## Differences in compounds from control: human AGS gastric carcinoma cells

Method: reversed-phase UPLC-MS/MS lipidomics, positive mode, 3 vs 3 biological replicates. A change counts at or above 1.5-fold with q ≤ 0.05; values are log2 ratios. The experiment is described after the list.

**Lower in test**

| compound | log2 fold change | consistent replicates |
| --- | --- | --- |
| HexCer 18:1;O2/14:0 | -2.2 | 3/3 |
| Cer 18:1;O2/18:0 | -1.7 | 3/3 |
| Cer 18:1;O2/20:0 | -1.6 | 3/3 |
| Cer 18:1;O2/22:0 | -1.2 | 3/3 |
| HexCer 18:1;O2/16:0 | -1.2 | 3/3 |
| HexCer 18:1;O2/22:0 | -1.1 | 3/3 |
| Hex2Cer 18:1;O2/16:0 | -1.0 | 3/3 |
| SM 38:1;O2 | -1.0 | 3/3 |
| Cer 18:1;O2/16:0 | -0.9 | 3/3 |
| Cer 18:1;O2/22:1 | -0.8 | 3/3 |
| Cer 18:1;O2/14:0 | -0.8 | 3/3 |
| HexCer 18:2;O2/16:0 | -0.8 | 3/3 |

What differed: Epstein-Barr virus infected vs uninfected, both untreated. AGS gastric adenocarcinoma cells latently infected with Epstein-Barr virus were compared with the parental uninfected AGS line, with neither receiving any treatment. Ceramides are bioactive sphingolipids involved in stress signalling and in the replication of several viruses. Sphingolipids were measured by reversed-phase LC-MS in positive ion mode.

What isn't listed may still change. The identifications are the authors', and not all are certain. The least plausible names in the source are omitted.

All the changes detected were decreases in the infected cells. The changes span ceramides, hexosylceramides, a dihexosylceramide and SM 38:1, and the largest drops are in HexCer 14:0 and in C18 to C22 ceramides. The infected line is a separately maintained derivative, so some of the differences may reflect the line's own history as well as the virus.